# Effect of nicotinamide riboside chow on wild-type mouse heart phospholipids (normal-phase LC-MS, negative mode)

Wild-type mice were fed chow enriched with nicotinamide riboside, a precursor of NAD+, or control chow for 8 weeks, and their hearts were profiled for lipids. The study tests NAD+ boosting as a therapy for Barth syndrome, in which loss of the cardiolipin-remodelling enzyme tafazzin impairs mitochondria. Freeze-dried heart extracts were separated by normal-phase chromatography and detected in negative ion mode.

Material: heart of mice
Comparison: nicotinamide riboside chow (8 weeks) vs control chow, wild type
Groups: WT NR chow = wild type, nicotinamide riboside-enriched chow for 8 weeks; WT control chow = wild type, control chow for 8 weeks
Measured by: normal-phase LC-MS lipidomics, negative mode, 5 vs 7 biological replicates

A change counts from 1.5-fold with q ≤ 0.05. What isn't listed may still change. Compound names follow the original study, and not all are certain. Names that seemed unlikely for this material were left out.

Of 130 compounds tested, 2 were higher and 3 lower in “WT NR chow” than in “WT control chow”.

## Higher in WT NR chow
name	fold
BMP 36:4	4.3x
PE 34:2	2.5x

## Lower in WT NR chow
molecule	fold
BMP 44:12	4.8x
BMP 40:6	2.7x
PI 36:1	1.6x

Bis(monoacylglycero)phosphate species moved in opposite directions: BMP 36:4 rose about 4-fold while BMP 44:12 and BMP 40:6 fell. Bis(monoacylglycero)phosphate is isomeric with phosphatidylglycerol, so these assignments depend on chromatographic separation.